## Stems versus bracts of Ephedra monosperma at the third developmental stage

This comparison uses material from wild Ephedra monosperma in Qinghai, China, collected in mid-June, the third of four sampling times. Photosynthetic stems were set against the bracts surrounding the cones, using targeted LC-MS/MS. Ephedrine, pseudoephedrine and methylephedrine are related alkaloids that the plant makes from phenylalanine.

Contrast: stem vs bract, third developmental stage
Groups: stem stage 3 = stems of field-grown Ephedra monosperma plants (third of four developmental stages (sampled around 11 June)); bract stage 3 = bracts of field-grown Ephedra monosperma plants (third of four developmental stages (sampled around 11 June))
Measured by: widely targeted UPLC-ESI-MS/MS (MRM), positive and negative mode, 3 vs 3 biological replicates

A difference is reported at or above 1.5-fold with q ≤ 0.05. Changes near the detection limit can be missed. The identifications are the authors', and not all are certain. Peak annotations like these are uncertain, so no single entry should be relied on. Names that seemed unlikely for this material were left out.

Of 25 compounds tested, 5 were higher and 11 lower in “stem stage 3” than in “bract stage 3”.

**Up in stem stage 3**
Metabolite	Fold change	Same direction in	q
Methylephedrine	47×	3/3	5e-09
Ephedrine	25×	3/3	2e-08
Zeatin	5.6×	3/3	0.0002
Pyridoxamine	3.3×	3/3	4e-05
Pseudoephedrine	2.5×	3/3	4e-06

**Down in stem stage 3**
Metabolite	Fold change	Same direction in	q
Tryptamine	17×	3/3	1e-08
Allantoin	13×	3/3	2e-07
Indole-3-acetic acid	11×	3/3	4e-06
Cadaverine	2.8×	3/3	7e-06
Phosphoethanolamine	1.8×	3/3	0.001
Tyramine (tentative)	1.8×	3/3	0.02
Nicotianamine	1.8×	3/3	0.03
cis-Zeatin riboside	1.7×	3/3	0.001
Spermidine	1.6×	3/3	0.05

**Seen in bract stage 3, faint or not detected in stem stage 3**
Molecule	Replicates detected
p-Coumaroylputrescine	3/3
Oxindole-3-acetic acid	3/3

Methylephedrine and ephedrine are many-fold higher in stems, and pseudoephedrine is moderately higher there as well. Tryptamine, allantoin and indole-3-acetic acid are higher in bracts. Neither p-coumaroylputrescine nor oxindole-3-acetic acid was detected in stems.